# Fecal metabolites of healthy children measured by positive-mode LC-MS

Healthy children recruited as controls for a study of functional dyspepsia gave stool samples. Functional dyspepsia is a disorder of upper-abdominal discomfort without a detectable structural cause. The samples were extracted in methanol and water and analysed by untargeted reverse-phase LC-MS/MS in positive ion mode. This mode favours amines, amino acids, small peptides and other basic compounds.

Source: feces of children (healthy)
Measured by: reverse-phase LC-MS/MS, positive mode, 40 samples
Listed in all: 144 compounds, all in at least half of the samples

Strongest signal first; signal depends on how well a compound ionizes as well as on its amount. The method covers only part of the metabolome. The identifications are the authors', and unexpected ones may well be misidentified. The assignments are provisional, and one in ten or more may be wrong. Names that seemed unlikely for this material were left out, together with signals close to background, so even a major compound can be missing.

5-Aminovaleric acid betaine
Deoxycarnitine
Proline
Methionine
N-Acetylcadaverine
LPE 16:0
2-Piperidone
N8-Acetylspermidine
Hypoxanthine
Imidazolepropionic acid
Sphinganine
Stercobilin
Spermidine
Xanthine
Leu-Val
Oleoyl ethanolamide
Arginine
Cholest-4-en-3-one
Gly-Ile
3-Ketocholanic acid
Tryptophan
9-HODE
Citrulline
Leu-Leu
Palmitoylethanolamide
Ala-Leu
Guanine
12-Ketochenodeoxycholic acid
Ile-Thr
GABA
Gly-Leu
Val-Pro
Pro-Val
Glu-Leu
Pantothenic acid
12-Ketodeoxycholic acid
Trigonelline
Histidine
Taurine
Thymine
Thr-Ile
Glutamine
Ser-Ile
MG 18:1
Gly-Val
Val-Val
Thr-Pro
Gly-Pro
Indole
LPE 18:2
Asp-Pro
Leu-Glu
Phe-Pro
Lys-Ile
Leu-Thr
Ile-Gln
LPC 18:0
Glu-Val
N-Acetylhexosamine
N1-Acetylspermine
Pro-Leu
Asparagine
Ile-Lys
LPC 18:2
Asn-Ile
Serine
gamma-Glu-Val
Riboflavin
12,13-EpOME
Pyridoxal
3,12-Dioxo-5beta-cholanoic acid
Uric acid
Ile-Asn
Adenine
Tyr-Leu
Indole-3-carboxaldehyde
Phe-Val
Leu-His
Arg-Ile
Indole-3-acetic acid
6-Ketolithocholic acid
Asp-Leu
Indolelactic acid
Ursodeoxycholic acid
Pyridoxamine
CAR 2:0
N-Acetylneuraminic acid
gamma-Glu-Leu
Ile-Val
MG 16:0
CAR 18:1
Gly-Tyr
Imidazoleacetic acid
Pro-Lys
Pro-Arg
1,2,3,4-Tetrahydro-beta-carboline-3-carboxylic acid
Ile-Asp
Carnosine
Tryptamine
Trp-Pro
N-Acetylarginine
1-Methylxanthine
1-Methyluric acid
MG 18:2
Leu-Ala
Phe-Ala
Lys-Glu
Ser-Tyr
Glu-Pro
Val-Arg
5-Hydroxyindoleacetic acid
Val-Trp
His-Pro
Cytidine
Phe-Thr
Cyclo(Pro-Val)
3-Hydroxy-7,12-dioxocholanoic acid
3-Methylxanthine
Ile-Trp
Phe-Phe
Dihydrouracil
Leu-Trp
Lys-Phe
4-Guanidinobutanoic acid
3-Hydroxyanthranilic acid
Met-Leu
Lys-Tyr
Leu-Tyr
1-Methylhistidine
gamma-Glu-Phe
Pro-Pro
3-Methyl-2-oxobutanoic acid
Val-Met
Indole-3-propionic acid
CAR 18:2
Ser-Pro
Phe-Glu
Ile-Met
Tyr-Ala
Phe-Met
Thr-Tyr
Phe-Gln
Trp-Glu
Thr-Phe

Several of the top compounds are products of gut bacteria acting on lysine and other amino acids, among them 5-aminovaleric acid betaine, N-acetylcadaverine, 2-piperidone and deoxycarnitine. Free amino acids and a long series of dipeptides are also common, consistent with undigested protein being broken down in the colon. Polyamines such as spermidine and N8-acetylspermidine appear as well, along with bile acid derivatives and stercobilin. Signal intensity depends on how readily each compound ionizes, so ranks across chemical classes are approximate.